## Metabolite changes in Bacillus siamensis BT-9-1 colonies under saline–alkali stress, negative-ion LC-MS

Bacillus siamensis BT-9-1, a nodule endophyte from the legume Sophora davidii, was grown for 5 days on yeast extract–mannitol agar either at pH 7.5 or under saline–alkali conditions (pH 8.5 with 0.5% NaCl), chosen to mimic the alkaline, salty soil it came from. Washed colonies were extracted with cold methanol and profiled by untargeted reverse-phase LC-MS in negative ion mode. The strain is proposed to supply organic acids to its rhizobial partner, Mesorhizobium metallidurans, whose own growth suffers under these conditions.

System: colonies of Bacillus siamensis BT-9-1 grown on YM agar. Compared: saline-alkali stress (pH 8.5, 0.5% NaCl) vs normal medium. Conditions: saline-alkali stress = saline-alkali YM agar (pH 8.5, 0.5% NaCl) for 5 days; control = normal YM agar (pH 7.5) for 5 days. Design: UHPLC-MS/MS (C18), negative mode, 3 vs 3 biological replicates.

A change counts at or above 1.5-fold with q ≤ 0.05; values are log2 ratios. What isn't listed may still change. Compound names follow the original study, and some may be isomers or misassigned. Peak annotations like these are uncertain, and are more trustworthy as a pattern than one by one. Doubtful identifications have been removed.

Of 25 compounds compared, 11 were higher and 5 lower in “saline-alkali stress” than in “control”.

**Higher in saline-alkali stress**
Molecule	Log2 ratio	Same direction in	q
2-Isopropylmalic acid	+3.7	3/3	4e-07
Xanthosine	+2.6	3/3	4e-05
Tryptophan	+2.4	3/3	6e-06
Serine	+1.6	3/3	0.0003
Uridine	+1.4	3/3	0.0003
AMP	+1.4	3/3	0.0004
Succinic acid	+1.2	3/3	0.001
Xanthine	+1.2	3/3	0.007
Glycerol 3-phosphate	+1.1	3/3	0.001
Gluconic acid	+1.0	3/3	0.001
Aspartic acid	+0.8	3/3	0.02

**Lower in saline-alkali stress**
Compound	Log2 ratio	Same direction in	q
3-Hydroxymyristic acid	-2.6	3/3	1e-05
cAMP	-2.3	3/3	1e-05
Pentadecanoic acid	-1.7	3/3	0.003
Myristic acid	-0.8	3/3	0.03
Stearic acid	-0.6	3/3	0.01

2-Isopropylmalic acid, an intermediate of leucine biosynthesis, shows the largest rise, and succinic and gluconic acids are also higher under stress, in line with the strain's acidification of alkaline medium. Nucleosides and nucleotides such as xanthosine, uridine and AMP increase, while cAMP and several free fatty acids, including 3-hydroxymyristic and pentadecanoic acids, are lower.